Title: Named metabolites in fruits of Peucedanum praeruptorum

Fruits of the medicinal Apiaceae herb Peucedanum praeruptorum were harvested from garden-grown plants at the fruiting stage. They were extracted in methanol and analysed by untargeted liquid chromatography–mass spectrometry in positive ion mode, with compounds named by spectral library matching. Intensities depend on ionization as well as amount.

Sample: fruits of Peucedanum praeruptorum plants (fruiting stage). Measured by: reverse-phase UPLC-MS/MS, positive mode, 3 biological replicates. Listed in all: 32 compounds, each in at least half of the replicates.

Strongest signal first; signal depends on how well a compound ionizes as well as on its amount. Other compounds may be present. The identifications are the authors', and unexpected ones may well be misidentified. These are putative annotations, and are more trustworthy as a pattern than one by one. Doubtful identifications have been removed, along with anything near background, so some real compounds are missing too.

1. Adenosine
2. Pro-Leu
3. Psoralen
4. Guanine
5. Isoleucine
6. Deoxyadenosine
7. Adenine
8. Arginine
9. Columbianetin
10. Pipecolic acid
11. Methionine
12. Marmesin
13. Val-Pro
14. Trigonelline
15. Syringic acid
16. 2-Aminoadipic acid
17. 5'-Methylthioadenosine
18. Histidine
19. Peucedanol
20. Xanthotoxol
21. Ferulic acid
22. Sinapic acid
23. Spermidine
24. 3,4-Dihydroxybenzaldehyde
25. AMP
26. Glutathione disulfide
27. FMN
28. Thymidine
29. Inosine
30. 7-Demethylsuberosin
31. Isoquercitrin
32. alpha-Linolenic acid

Psoralen, columbianetin, marmesin, peucedanol and xanthotoxol are all detected among the coumarins. Nucleobases, nucleosides and amino acids such as arginine make up much of the remaining named signal.